Title: Tetracosyl p-coumarate

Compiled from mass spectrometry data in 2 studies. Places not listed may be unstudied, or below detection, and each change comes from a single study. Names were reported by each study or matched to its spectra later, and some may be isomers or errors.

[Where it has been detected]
• seed (Arabidopsis thaliana)	1 study
• root (Arabidopsis thaliana)	1 study
• shoot (Arabidopsis thaliana)	1 study

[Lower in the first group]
• roots of 14-day-old Arabidopsis thaliana seedlings grown in vitro; tunicamycin (100 ng/ml) vs DMSO, wild type: 2.3x (n=6)
• roots of 14-day-old Arabidopsis thaliana seedlings grown in vitro; tunicamycin (100 ng/ml) vs DMSO, IRE1A-complemented double mutant: 1.7x (n=6)